Polar metabolites of Klebsiella pneumoniae isolate KPC2 in RPMI 1640 (HILIC LC-MS, negative ion)

The clinical Klebsiella pneumoniae isolate KPC2 was grown overnight in LB and then held in RPMI 1640 medium. Cells were quenched in cold PBS, washed and extracted in methanol-water. Polar metabolites were measured by hydrophilic interaction chromatography with negative-mode Q-TOF MS and identified against authentic standards.

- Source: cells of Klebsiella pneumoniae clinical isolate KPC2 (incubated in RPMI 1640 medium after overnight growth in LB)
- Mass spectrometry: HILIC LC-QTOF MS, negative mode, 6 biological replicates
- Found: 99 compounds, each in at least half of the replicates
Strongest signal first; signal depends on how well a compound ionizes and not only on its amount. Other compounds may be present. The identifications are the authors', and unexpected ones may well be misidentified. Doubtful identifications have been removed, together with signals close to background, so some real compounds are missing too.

- Malic acid
- Fumaric acid
- Succinic acid
- Phosphate
- Glutamic acid
- Hypoxanthine
- Glyceric acid
- GABA
- Pantothenic acid
- Adenine
- Guanine
- Citric acid
- 2-Oxoglutaric acid
- Asparagine
- 2-Isopropylmalic acid
- Pyroglutamic acid
- Glutathione
- Uridine
- Inosine
- Aspartic acid
- Methionine
- Palmitic acid
- Xanthine
- Glyceraldehyde 3-phosphate
- Valine
- Isoleucine
- Serine
- Guanosine
- Betaine
- Phenylalanine
- Glutathione disulfide
- Adenosine
- Ala-Gly
- Ribose
- Glucose 1-phosphate
- Gluconic acid
- Stearic acid
- AMP
- Fructose
- Glucose
- Phosphoenolpyruvic acid
- 3-Phosphoglyceric acid
- UMP
- UDP-glucose
- Leucine
- Tyrosine
- beta-Alanine
- NADH
- Dihydroxyacetone phosphate
- CMP
- Alanine
- Threonine
- Ribose 5-phosphate
- Ornithine
- Citrulline
- Myristic acid
- ADP
- Cytidine
- Tryptophan
- UDP-N-acetylglucosamine
- Lysine
- Orotic acid
- 4-Hydroxyphenylpyruvic acid
- cis-Aconitic acid
- UDP
- Thymine
- Proline
- Coenzyme A
- Nicotinic acid
- N-Acetylglutamic acid
- Erythrose 4-phosphate
- Arginine
- Lauric acid
- Glucose 6-phosphate
- N-Acetylornithine
- Cystine
- Homoserine
- Acetyl-CoA
- IMP
- Deoxyguanosine
- GMP
- Deoxycytidine
- Shikimic acid
- Deoxyuridine
- dCMP
- Cytosine
- dGMP
- Cysteine
- Thiamine pyrophosphate
- Anthranilic acid | detected in 5 of 6
- FAD
- dAMP
- NADPH
- GDP
- N-Acetylglucosamine
- Glucosamine 6-phosphate
- 5'-Methylthioadenosine
- meso-2,6-Diaminopimelic acid
- FMN

The TCA-cycle acids malate, fumarate and succinate lead the list, ahead of phosphate, glutamate and hypoxanthine. Sugars, sugar acids and sugar phosphates such as glucose, gluconate, fructose and glucose 1-phosphate appear in the upper half.